**Leaf 13 metabolome of unwounded Arabidopsis thaliana Col-0 with DMSO applied to leaf 8**

Arabidopsis thaliana Col-0 plants aged five to six weeks had DMSO, the solvent vehicle for the JA-Ile synthesis inhibitor jarin-1, applied to the surface of leaf 8 and were not wounded. Leaf 13, a younger rosette leaf that in Arabidopsis phyllotaxy shares a direct vascular connection with leaf 8, was harvested on its own. Its freeze-dried tissue was extracted in aqueous methanol and analysed by untargeted reverse-phase LC-MS in positive mode.

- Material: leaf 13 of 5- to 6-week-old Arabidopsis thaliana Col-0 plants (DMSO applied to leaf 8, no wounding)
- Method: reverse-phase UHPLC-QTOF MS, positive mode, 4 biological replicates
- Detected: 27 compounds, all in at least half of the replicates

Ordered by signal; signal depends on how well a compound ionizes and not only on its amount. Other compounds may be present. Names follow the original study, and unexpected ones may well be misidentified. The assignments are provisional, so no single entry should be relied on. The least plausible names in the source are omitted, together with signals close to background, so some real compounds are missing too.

molecule	seen in
Kaempferitrin	4/4
Sucrose	4/4
8-Methylsulfinyloctyl isothiocyanate	4/4
Glucoraphanin	4/4
Glutamic acid	4/4
Afzelin	4/4
LPC 18:3	4/4
Adenine	4/4
LPE 18:2	4/4
LPE 16:0	4/4
Phosphocholine	4/4
8-Methylsulfinyloctyl glucosinolate	4/4
Salicylic acid 2-O-glucoside	4/4
Glutamine	4/4
Guanine	3/4
Phytosphingosine	4/4
Phenylalanine	4/4
Scopoletin	4/4
7-Methylsulfinylheptyl isothiocyanate	4/4
Indole-3-carboxylic acid	4/4
4-Methoxyindole-3-carbaldehyde	4/4
Glutathione	4/4
Tryptophan	4/4
Adenosine	4/4
Pantothenic acid	4/4
Tyrosine	4/4
Isoleucine	4/4

Kaempferitrin heads the list, followed by sucrose and 8-methylsulfinyloctyl isothiocyanate; the isothiocyanate likely derives at least partly from myrosinase-mediated breakdown of glucosinolates during tissue disruption. Salicylic acid 2-O-glucoside and the coumarin scopoletin are among the detected defence-related compounds, while free isoleucine, tyrosine and pantothenic acid sit near the bottom.